Modified ribonucleosides in poly(A)+ RNA of mock-infected human HEK293T cells

Poly(A)-selected RNA from uninfected human embryonic kidney HEK293T cells was digested to single nucleosides and screened by targeted LC-MS/MS for a panel of known RNA modifications. These cells were the mock control for chikungunya virus infection. Each modified nucleoside is expressed relative to the canonical nucleosides A, U, G and C.

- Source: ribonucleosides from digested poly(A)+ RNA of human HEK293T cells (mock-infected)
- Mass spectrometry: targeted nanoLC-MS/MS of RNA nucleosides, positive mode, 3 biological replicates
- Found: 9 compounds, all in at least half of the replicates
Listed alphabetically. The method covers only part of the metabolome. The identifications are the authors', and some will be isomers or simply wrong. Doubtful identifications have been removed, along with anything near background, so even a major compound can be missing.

{"molecule": "1-Methyladenosine", "detected in": "3/3"}
{"molecule": "1-Methylinosine", "detected in": "3/3"}
{"molecule": "2'-O-Methyladenosine", "detected in": "3/3"}
{"molecule": "2'-O-Methyluridine", "detected in": "2/3"}
{"molecule": "3-Methylcytidine", "detected in": "2/3"}
{"molecule": "6-Hydroxymethyladenosine", "detected in": "3/3"}
{"molecule": "7-Methylguanosine", "detected in": "3/3"}
{"molecule": "Inosine", "detected in": "3/3"}
{"molecule": "N6-Methyladenosine", "detected in": "3/3"}

The detected set combines internal mRNA marks such as N6-methyladenosine and inosine, the cap-associated 7-methylguanosine and 2'-O-methylated nucleosides. Marks typical of tRNA or rRNA, such as 1-methylinosine and 1-methyladenosine, may partly come from residual non-polyadenylated RNA that survives oligo(dT) selection.